== Cer 18:0;O2/24:0 ==

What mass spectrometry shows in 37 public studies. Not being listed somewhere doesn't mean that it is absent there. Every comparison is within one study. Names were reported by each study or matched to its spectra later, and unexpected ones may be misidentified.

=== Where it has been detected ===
blood serum (Homo sapiens)	5 studies
liver (Mus musculus)	5 studies
blood plasma (Homo sapiens)	4 studies
breast milk (Homo sapiens)	2 studies
HCT116 cells (Homo sapiens)	1 study
blood (Homo sapiens)	1 study
colorectal tumor (Homo sapiens)	1 study
DLD-1 cells (Homo sapiens)	1 study
LIM1215 cells (Homo sapiens)	1 study
NCI-H460 cells (Homo sapiens)	1 study
tear fluid (Homo sapiens)	1 study
N/TERT-1 cells (Homo sapiens)	1 study
saliva (Homo sapiens)	1 study
urine (Homo sapiens)	1 study
corpus callosum (Homo sapiens)	1 study
PANC-1 cells (Homo sapiens)	1 study
epidermis (Mus musculus)	1 study
EO771 cells (Mus musculus)	1 study
cancer-associated adipocytes (Mus musculus)	1 study
skin wound (Mus musculus)	1 study
blood plasma (Mus musculus)	1 study
skin (Mus musculus)	1 study
colon (Mus musculus)	1 study
C2C12 cells (Mus musculus)	1 study
hepatocytes (Mus musculus)	1 study
kidney (Mus musculus)	1 study
brain (Mus musculus)	1 study
feces (Mus musculus)	1 study
hippocampus (Mus musculus)	1 study
alveolar macrophages (Mus musculus)	1 study
liver (Sus scrofa)	1 study

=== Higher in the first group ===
FH-deficient RCC vs FH-wildtype RCC, in human blood plasma: 1.7-fold (n=10)

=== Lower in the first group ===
palmitoleic acid (5 µM, 2 days) vs DMSO, in mouse EO771 breast cancer cells: 9.3-fold (n=3)
Fatp4 knockout vs heterozygous control, in ceramide fraction of free lipids from epidermis of newborn mice: 1.7-fold (n=4)